# Small metabolites and peptides in many-banded krait (Bungarus multicinctus) venom

Venom from the many-banded krait, an Asian elapid best known for its neurotoxic bungarotoxins, was reconstituted from powder. It was deproteinated by 10 kDa centrifugal filtration, and the flow-through was profiled by hydrophilic-interaction LC-MS. The compounds are listed without a ranking.

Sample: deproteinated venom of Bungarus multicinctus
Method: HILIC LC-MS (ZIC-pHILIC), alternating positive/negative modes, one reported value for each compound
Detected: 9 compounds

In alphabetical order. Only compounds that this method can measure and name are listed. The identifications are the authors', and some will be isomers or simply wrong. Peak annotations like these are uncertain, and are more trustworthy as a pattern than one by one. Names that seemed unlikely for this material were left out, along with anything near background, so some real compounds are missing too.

2-Oxoarginine
4-Guanidinobutanoic acid
Choline
Creatine
Guanine
Guanosine
Imidazoleacetic acid
Pro-Pro
Proline

The compounds identified include the arginine-derived guanidino acids 2-oxoarginine and 4-guanidinobutanoic acid, the purines guanine and guanosine, creatine, choline and imidazoleacetic acid, a histidine metabolite that acts on GABA receptors.